SM 18:1;O2/16:1

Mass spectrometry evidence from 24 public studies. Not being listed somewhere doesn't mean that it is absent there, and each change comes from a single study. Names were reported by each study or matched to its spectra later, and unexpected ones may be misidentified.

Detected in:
blood plasma (Homo sapiens): 3 studies
blood serum (Homo sapiens): 2 studies
blood serum (Mus musculus): 2 studies
CHO-K1 GS cells (Cricetulus griseus): 1 study
CHO-K1 cells (Cricetulus griseus): 1 study
CHO-S cells (Cricetulus griseus): 1 study
CHO DG44 cells (Cricetulus griseus): 1 study
HCT116 cells (Homo sapiens): 1 study
HEK293T cells (Homo sapiens): 1 study
colorectal tumor (Homo sapiens): 1 study
NCI-H460 cells (Homo sapiens): 1 study
HEC-1-B cells (Homo sapiens): 1 study
786-O xenograft tumor (Homo sapiens with Mus musculus): 1 study
OVCAR-8 cells (Homo sapiens): 1 study
PANC-1 cells (Homo sapiens): 1 study
liver (Mus musculus): 1 study
skin wound (Mus musculus): 1 study
blood plasma (Mus musculus): 1 study
skin (Mus musculus): 1 study
feces (Mus musculus): 1 study
blood serum (Rattus norvegicus): 1 study
blood serum (Sus scrofa): 1 study

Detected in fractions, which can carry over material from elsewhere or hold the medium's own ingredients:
Huh7 cells, Golgi apparatus (Homo sapiens): 1 study

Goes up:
30% cellulose fiber diet vs regular diet [liver of young male C57BL/6J mice]: 1.5× (n=5)
modified 30% inulin fiber diet vs regular diet [liver of young male C57BL/6J mice]: 1.9× (n=5)

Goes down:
SGMS1 knockout vs wild type [human Huh7 hepatoma cells]: 3.7× (n=6)
SGMS1 knockout vs wild type [Golgi fractions isolated from human Huh7 hepatoma cells]: 2.8× (n=5)